**PE O-18:1_18:1**

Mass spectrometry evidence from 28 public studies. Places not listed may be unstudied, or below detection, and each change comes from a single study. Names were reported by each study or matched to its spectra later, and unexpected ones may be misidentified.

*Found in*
• blood serum (Homo sapiens)  4 studies
• HCT116 cells (Homo sapiens)  2 studies
• heart (Mus musculus)  2 studies
• CHO-K1 cells (Cricetulus griseus)  1 study
• colorectal tumor (Homo sapiens)  1 study
• breast cancer xenograft (Homo sapiens with Mus musculus)  1 study
• breast cancer xenograft (Homo sapiens with Mus musculus with Gallus gallus)  1 study
• 786-O xenograft tumor (Homo sapiens with Mus musculus)  1 study
• cerebral cortex (Homo sapiens)  1 study
• cecal contents (Mus musculus)  1 study
• striatum (Mus musculus)  1 study
• cancer-associated adipocytes (Mus musculus)  1 study
• bone marrow-derived osteoclasts (Mus musculus)  1 study
• skin wound (Mus musculus)  1 study
• blood plasma (Mus musculus)  1 study
• inguinal white adipose tissue (Mus musculus)  1 study
• colon (Mus musculus)  1 study
• C2C12 cells (Mus musculus)  1 study
• kidney (Mus musculus)  1 study
• cerebral cortex (Mus musculus)  1 study
• skeletal muscle satellite cells (Ovis aries)  1 study
• backfat (Sus scrofa)  1 study
• liver (Sus scrofa)  1 study

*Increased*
• two-hit HFpEF (high-fat diet + L-NAME) vs control [heart tissue of mice]: 1.6-fold (n=3)
• insulin adipogenic induction vs uninduced [cultured skeletal muscle satellite cells isolated from longissimus dorsi of 1-day-old Hu sheep]: 2.7-fold (n=6)

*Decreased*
• 30% DDGS diet vs control diet [backfat of finishing pigs]: 1.5-fold (n=6)
• ECI2 overexpression vs negative control vector [human HCT116 colorectal cancer cells]: 1.8-fold (n=3)
• Acaca deficiency vs control, day 8 after LCMV infection [donor T follicular helper cells sorted from spleens of mouse recipients 8 days after LCMV infection]: 1.9-fold (n=4)